Lignoceric acid

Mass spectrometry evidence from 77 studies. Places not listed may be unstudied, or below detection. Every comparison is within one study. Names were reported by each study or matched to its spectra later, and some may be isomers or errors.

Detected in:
• blood serum (Homo sapiens); 6 studies
• liver (Mus musculus); 5 studies
• feces (Mus musculus); 4 studies
• blood plasma (Homo sapiens); 3 studies
• HCT116 cells (Homo sapiens); 2 studies
• kidney (Mus musculus); 2 studies
• leaf (Nicotiana tabacum); 2 studies
• tuber (Solanum tuberosum); 2 studies
• blood serum (Sus scrofa); 2 studies
• shoot (Arabidopsis thaliana); 1 study
• root (Arabidopsis thaliana); 1 study
• blood serum (Bos taurus); 1 study
• cultured cells (Candidozyma auris); 1 study
• rumen fluid (Capra hircus); 1 study
• pistil (Clematis); 1 study
• leaf (Cucumis sativus); 1 study
• NCI-H460 cells (Homo sapiens); 1 study
• HEC-1-B cells (Homo sapiens); 1 study
• tear fluid (Homo sapiens); 1 study
• N/TERT-1 cells (Homo sapiens); 1 study
• 786-O xenograft tumor (Homo sapiens with Mus musculus); 1 study
• biliary organoids (Homo sapiens); 1 study
• THP-1 macrophages (Homo sapiens); 1 study
• esophageal squamous cell carcinoma cells (Homo sapiens); 1 study
• cervicovaginal fluid (Homo sapiens); 1 study
• feces (Homo sapiens); 1 study
• corpus callosum (Homo sapiens); 1 study
• PANC-1 cells (Homo sapiens); 1 study
• SW1990 cells (Homo sapiens); 1 study
• epidermis (Mus musculus); 1 study
• heart (Mus musculus); 1 study
• bone marrow-derived osteoclasts (Mus musculus); 1 study
• skin (Mus musculus); 1 study
• tear fluid (Mus musculus); 1 study
• blood serum (Mus musculus); 1 study
• blood plasma (Mus musculus); 1 study
• inner ear (Mus musculus); 1 study
• brown adipose tissue (Mus musculus); 1 study
• brain (Mus musculus); 1 study
• cecal contents (Mus musculus); 1 study
• cerebral cortex (Mus musculus); 1 study
• blood plasma (Oryctolagus cuniculus); 1 study
• rumen contents (Ovis aries); 1 study
• hepatopancreas (Penaeus vannamei); 1 study
• blood plasma (Rattus norvegicus); 1 study
• oocytes (Sus scrofa); 1 study
• backfat (Sus scrofa); 1 study
• liver (Sus scrofa); 1 study
• berry (Vitis vinifera); 1 study
• rhizosphere soil (microbial community with Toona sinensis); 1 study
• rhizosphere soil (microbial community with Vernicia fordii); 1 study
• rhizosphere soil (microbial community with Cornus wilsoniana); 1 study
• agricultural soil (microbial community); 1 study
• grassland soil (microbial community); 1 study
• pasture forage (microbial community); 1 study
• forest soil (microbial community); 1 study
• sinking marine particles (microbial community); 1 study
• rhizosphere soil (microbial community with Glycine max); 1 study

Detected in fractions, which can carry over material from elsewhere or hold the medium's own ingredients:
• blood plasma, extracellular vesicles (Homo sapiens); 1 study
• proximal colon, mucus (Mus musculus); 1 study
• mid colon, mucus (Mus musculus); 1 study
• distal colon, mucus (Mus musculus); 1 study
• root, root exudates (Musa acuminata); 1 study

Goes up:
• Fatp4 knockout vs heterozygous control — fatty acid fraction of free lipids from epidermis of newborn mice — 1.6-fold (n=4)
• ischemia-reperfusion injury (45 days) vs uninjured, young mice — kidneys of male C57BL/6J mice — 1.7-fold (n=3)

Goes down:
• A769662 plus erastin vs erastin alone (8 h) — SV40 large T-immortalized mouse embryonic fibroblasts — 1.7-fold (n=3)
• Fatp4 knockout with Fatp1 transgene vs Fatp4 knockout — fatty acid fraction of free lipids from epidermis of newborn mice — 1.8-fold (n=5)
• ketogenic diet vs control purified diet — feces of mice — 3.4-fold (n=5)
• two-hit HFpEF (high-fat diet + L-NAME) vs control — heart tissue of mice — 2.6-fold (n=3)
• hemocyanin RNAi knockdown vs EGFP dsRNA control — hepatopancreas of Pacific white shrimp (Penaeus vannamei) — 2.2-fold (n=10)
• 300 m vs 150 m depth — sinking particles (marine snow) collected by net trap in the North Pacific Subtropical Gyre — 2.9-fold (n=13)
• dry eye disease vs healthy — human tear fluid collected on Schirmer strips — 1.8-fold (n=3)